Fecal metabolites in heart failure patients with or without depressive symptoms and in healthy controls

Stool was collected from healthy adults and from heart failure patients soon after hospital admission. The patients were split by the PHQ-9 depression questionnaire into those with (score of 10 or more) and without depressive symptoms. Fecal metabolites were measured by GC-MS after methanol extraction and derivatization, to look for gut-derived compounds linked to depression in heart failure.

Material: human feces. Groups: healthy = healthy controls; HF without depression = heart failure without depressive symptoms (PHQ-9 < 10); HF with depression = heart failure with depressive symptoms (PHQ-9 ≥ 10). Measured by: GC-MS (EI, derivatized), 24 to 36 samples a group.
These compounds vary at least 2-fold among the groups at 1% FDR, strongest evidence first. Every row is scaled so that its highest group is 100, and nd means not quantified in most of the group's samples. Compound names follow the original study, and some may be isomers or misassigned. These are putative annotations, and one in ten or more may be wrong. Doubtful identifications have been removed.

Molecule,healthy,HF without depression,HF with depression
Dihydrocaffeic acid,100,15,14
"3,4-Dihydroxyphenylacetic acid",100,29,30
Pentadecanoic acid,34,100,70
GABA,100,31,48
Benzoic acid,41,57,100
2-Hydroxyisobutyric acid,50,92,100

Dihydrocaffeic acid and 3,4-dihydroxyphenylacetic acid, phenolic acids that gut bacteria form from dietary polyphenols, are highest in healthy controls, as is GABA. Benzoic acid and 2-hydroxyisobutyric acid are highest in patients with depressive symptoms, and pentadecanoic acid in patients without them. This is a cross-sectional comparison: the patients were medicated and sampled in hospital, unlike the controls, and the two patient groups differed in sex ratio and natriuretic peptide levels, so diet, drugs and disease severity may contribute.